# Serum metabolites of women with breast cancer compared with healthy women (HILIC LC-MS, negative ion mode)

Fasting morning serum was collected from women with histologically confirmed breast cancer before any surgery or chemotherapy, and from healthy women with normal blood tests, physical examinations and imaging. Small molecules were extracted with acetonitrile–methanol and profiled by untargeted hydrophilic-interaction liquid chromatography with high-resolution mass spectrometry in negative ion mode. Identities come from matching mass and fragment spectra against databases.

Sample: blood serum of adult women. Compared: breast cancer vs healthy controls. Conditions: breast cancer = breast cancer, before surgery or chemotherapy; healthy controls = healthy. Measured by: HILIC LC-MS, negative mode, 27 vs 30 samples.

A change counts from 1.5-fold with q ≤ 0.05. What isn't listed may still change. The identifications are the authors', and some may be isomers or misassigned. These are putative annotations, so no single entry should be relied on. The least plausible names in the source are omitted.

Of 87 compounds compared, none was higher and 6 lower in “breast cancer” than in “healthy controls”.

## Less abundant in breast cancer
{"molecule": "Hippuric acid", "fold": "3.5x", "same_direction_in": "25/27", "q": 0.0006}
{"molecule": "p-Cresol sulfate", "fold": "2.9x", "same_direction_in": "22/27", "q": 0.006}
{"molecule": "Indoxyl sulfate", "fold": "2.1x", "same_direction_in": "24/27", "q": 0.0006}
{"molecule": "Indole-3-propionic acid", "fold": "2.1x", "same_direction_in": "20/27", "q": 0.03}
{"molecule": "Chenodeoxycholic acid", "fold": "1.9x", "same_direction_in": "21/27", "q": 0.006}
{"molecule": "3-Hydroxydecanoic acid", "fold": "1.7x", "same_direction_in": "21/27", "q": 0.006}

Four of the lower compounds, hippuric acid, p-cresol sulfate, indoxyl sulfate and indole-3-propionic acid, are produced by gut bacteria from dietary aromatic compounds, and all but indole-3-propionic acid are then modified by the host, so they reflect the microbiome and diet as well as the host. Because this is a comparison between patients and unrelated healthy volunteers, differences in diet, medication or lifestyle may contribute alongside the disease itself.